PG 34:0

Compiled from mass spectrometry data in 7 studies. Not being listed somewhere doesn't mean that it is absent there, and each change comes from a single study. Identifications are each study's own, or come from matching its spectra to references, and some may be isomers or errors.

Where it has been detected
* heart left ventricle (Homo sapiens)  1 study
* gastrocnemius muscle (Mus musculus)  1 study
* C2C12 cells (Mus musculus)  1 study
* colorectal tumor (Mus musculus)  1 study
* brown adipose tissue (Mus musculus)  1 study
* fruit pericarp (Solanum lycopersicum)  1 study
* leaf (Solanum lycopersicum)  1 study
* cultured cells (Staphylococcus aureus)  1 study

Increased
* Faecalibacterium prausnitzii plus Peptostreptococcus stomatis vs no bacterial intervention — colorectal tumours of AOM/DSS-treated female C57BL/6J mice — 2.5-fold (n=3)